# Chlorophylls and carotenoids in tomato (Micro-Tom) flower-bud ovaries two days before anthesis

Ovaries were taken from flower buds of the dwarf tomato cultivar Micro-Tom two days before the flowers opened. Pigments were extracted with chloroform/methanol and measured by reverse-phase HPLC with photodiode-array detection. The young ovary is a green, photosynthetically active organ, so its pigments are those of chloroplasts.

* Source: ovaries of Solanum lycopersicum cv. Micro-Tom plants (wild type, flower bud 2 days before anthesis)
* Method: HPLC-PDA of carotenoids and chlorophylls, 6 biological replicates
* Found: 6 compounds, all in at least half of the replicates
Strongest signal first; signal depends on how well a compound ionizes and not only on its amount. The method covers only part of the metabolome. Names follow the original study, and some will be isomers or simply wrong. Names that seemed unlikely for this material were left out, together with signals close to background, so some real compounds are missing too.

rank	name
1	Chlorophyll a
2	Chlorophyll b
3	Lutein
4	beta-Carotene
5	Violaxanthin
6	Neoxanthin

Chlorophyll a dominates, with chlorophyll b, lutein and beta-carotene following, a pattern typical of chloroplast-containing tissue. The xanthophyll-cycle pigment violaxanthin and neoxanthin are minor components.